PC O-44:5

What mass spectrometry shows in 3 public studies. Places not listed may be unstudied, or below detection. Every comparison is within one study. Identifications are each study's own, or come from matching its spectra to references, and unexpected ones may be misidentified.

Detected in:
  blood serum (Homo sapiens); 1 study
  blood plasma (Macaca mulatta with Plasmodium knowlesi); 1 study
  blood plasma (Rattus norvegicus); 1 study

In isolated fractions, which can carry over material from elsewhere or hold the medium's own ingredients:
  bone marrow, blood plasma (Macaca mulatta with Plasmodium knowlesi); 1 study